Title: TG 20:2_32:2

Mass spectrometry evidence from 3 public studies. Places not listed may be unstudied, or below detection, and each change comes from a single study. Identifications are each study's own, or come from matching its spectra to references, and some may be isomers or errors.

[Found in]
- breast cancer cell lines (Homo sapiens); 1 study
- EO771 cells (Mus musculus); 1 study
- blubber (Tursiops truncatus); 1 study

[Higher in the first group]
- mouse EO771 breast cancer cells | palmitoleic acid (5 µM, 2 days) vs DMSO | 120x (n=3)